**Positive-mode LC-MS metabolites in serum of adults with primary adrenal insufficiency on hydrocortisone replacement**

Adults with primary adrenal insufficiency, whose adrenal cortex produces no cortisol, were given the same daily hydrocortisone dose either as one dual-release tablet in the morning or as conventional tablets three times a day, in a crossover design. Serum was drawn at several points over a 24-hour in-house sampling day with standardized meals. Metabolites were measured by reversed-phase liquid chromatography-mass spectrometry in positive ion mode, and this list combines both regimens.

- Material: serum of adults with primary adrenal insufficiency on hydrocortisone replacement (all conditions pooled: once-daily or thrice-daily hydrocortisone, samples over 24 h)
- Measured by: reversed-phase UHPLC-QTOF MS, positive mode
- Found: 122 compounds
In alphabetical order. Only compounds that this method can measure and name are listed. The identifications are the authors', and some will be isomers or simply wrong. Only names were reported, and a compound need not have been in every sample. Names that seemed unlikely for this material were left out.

- 20alpha-Dihydrocortisone
- 3'-O-Methylguanosine
- 3-Methylglutarylcarnitine
- 5'-Methylthioadenosine
- 7-Methylguanine
- ADMA
- Arginine
- CAR 10:0
- CAR 10:1
- CAR 12:0
- CAR 12:1
- CAR 14:0
- CAR 14:1
- CAR 14:2
- CAR 16:0
- CAR 16:1
- CAR 16:2
- CAR 18:0
- CAR 18:1
- CAR 18:2
- CAR 18:3
- CAR 20:1
- CAR 20:2
- CAR 22:6
- CAR 2:0
- CAR 3:0
- CAR 4:0
- CAR 5:0
- CAR 5:0;OH
- CAR 5:1
- CAR 6:0
- CAR 8:0
- CAR 8:1
- Carnitine
- Citrulline
- Cortisol
- Cortisone
- Creatine
- Creatinine
- Cyclo(Leu-Pro)
- Fibrinopeptide A
- gamma-Glu-Ala
- gamma-Glu-Gln
- gamma-Glu-Ile
- gamma-Glu-Met
- gamma-Glu-Trp
- gamma-Glu-Tyr
- Glutamic acid
- Glutamine
- Glutarylcarnitine
- Guanosine
- Homoarginine
- Homocitrulline
- Hypoxanthine
- Ile-Ile
- Ile-Leu
- Indole-3-acetic acid
- Indole-3-propionic acid
- Indolelactic acid
- Kynurenic acid
- Kynurenine
- Leucine
- Leucylaspartic acid or gamma-Glutamylvaline
- LPC 12:0
- LPC 14:0
- LPC 15:0
- LPC 16:0
- LPC 16:0;O
- LPC 16:1
- LPC 17:0
- LPC 18:0
- LPC 18:0;O
- LPC 18:1
- LPC 18:2
- LPC 18:3
- LPC 19:0
- LPC 20:0
- LPC 20:1
- LPC 20:2
- LPC 20:3
- LPC 20:4
- LPC 20:5
- LPC 22:5
- LPC 22:6
- LPC O-16:0
- LPE 16:0
- LPE 18:0
- LPE 18:2
- LPE 20:3
- LPE 20:4
- LPE 20:5
- LPE O-16:0
- LPE P-18:0
- Lysine
- Methionine
- Methylmalonylcarnitine
- N-(3-Acetamidopropyl)pyrrolidin-2-one
- N-Acetylcarnosine
- N2,N2-Dimethylguanosine
- Phe-Ala
- Phe-Ile
- Phe-Phe
- Phe-Pro
- Phe-Val
- Phenylacetylglutamine
- Phenylalanine
- Phenylalanylglutamic acid or gamma-Glutamylphenylalanine
- Phenylalanyltryptophan or Tryptophylphenylalanine
- Pipecolic acid
- Pro-Hyp or Pyroglutamylvaline
- Proline
- Pyroglutamic acid
- S-Adenosylhomocysteine
- Serotonin
- Succinyladenosine
- Succinylcarnitine
- Testosterone
- Thyroxine
- Tryptophan
- Tyrosine
- Uridine or Pseudouridine
- Valine

Cortisol, cortisone and 20alpha-dihydrocortisone were detected; in these patients the cortisol comes from the tablets rather than the adrenal glands. The list is rich in acylcarnitines of many chain lengths and in lysophosphatidylcholines and lysophosphatidylethanolamines, alongside amino acids, gamma-glutamyl dipeptides and tryptophan metabolites such as kynurenine and indole-3-propionic acid.